**TG 18:0_18:1_20:1**

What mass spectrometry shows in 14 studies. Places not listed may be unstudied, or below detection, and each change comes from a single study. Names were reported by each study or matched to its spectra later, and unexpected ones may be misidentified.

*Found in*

• liver (Mus musculus)	2 studies
• seed (Arabidopsis thaliana)	1 study
• shoot (Arabidopsis thaliana)	1 study
• blood plasma (Homo sapiens)	1 study
• LIM1215 cells (Homo sapiens)	1 study
• NCI-H460 cells (Homo sapiens)	1 study
• OVCAR-8 cells (Homo sapiens)	1 study
• 786-O cells (Homo sapiens)	1 study
• PANC-1 cells (Homo sapiens)	1 study
• SW1990 cells (Homo sapiens)	1 study
• skin wound (Mus musculus)	1 study
• blood plasma (Mus musculus)	1 study
• hepatocytes (Mus musculus)	1 study
• testis (Mus musculus)	1 study
• backfat (Sus scrofa)	1 study

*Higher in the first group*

• HSV-1 infection (18 h) vs mock, in GM-CSF bone marrow-derived dendritic cells from C57BL/6J mice: 1.6x (n=5)
• MBOAT7 sgRNA vs non-targeting sgRNA, both with empty vector, in human OVCAR-8 ovarian carcinoma cells: 2x (n=3)
• tunicamycin (100 ng/ml) vs DMSO, ire1a ire1b double mutant, in shoots of 14-day-old Arabidopsis thaliana seedlings grown in vitro: 6.8x (n=6)
• ire1a ire1b double mutant vs wild type, both on tunicamycin, in shoots of 14-day-old Arabidopsis thaliana seedlings grown in vitro: 3.8x (n=6)

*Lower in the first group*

• MMD knockout vs non-targeting control, in human OVCAR-8 ovarian carcinoma cells: 2.1x (n=3)
• IRE1A-complemented vs ire1a ire1b double mutant, both on tunicamycin, in shoots of 14-day-old Arabidopsis thaliana seedlings grown in vitro: 3.2x (n=6)
• IRE1B-complemented vs ire1a ire1b double mutant, both on tunicamycin, in shoots of 14-day-old Arabidopsis thaliana seedlings grown in vitro: 2.7x (n=6)